**PC O-30:1**

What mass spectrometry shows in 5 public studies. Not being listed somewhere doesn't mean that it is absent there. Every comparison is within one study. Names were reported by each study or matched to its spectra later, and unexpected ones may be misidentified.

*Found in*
neuroblastoma PDX-derived organoid cells (Homo sapiens) [1 study]
colorectal cancer organoids (Homo sapiens) [1 study]
blood plasma (Macaca mulatta with Plasmodium knowlesi) [1 study]
ovary (Mytilus edulis) [1 study]
testis (Mytilus edulis) [1 study]
blood plasma (Rattus norvegicus) [1 study]

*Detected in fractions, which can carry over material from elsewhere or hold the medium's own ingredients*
bone marrow, blood plasma (Macaca mulatta with Plasmodium knowlesi) [1 study]

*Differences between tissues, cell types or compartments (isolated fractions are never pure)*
ovary vs testis — Mytilus edulis — 1.9× higher (n=43)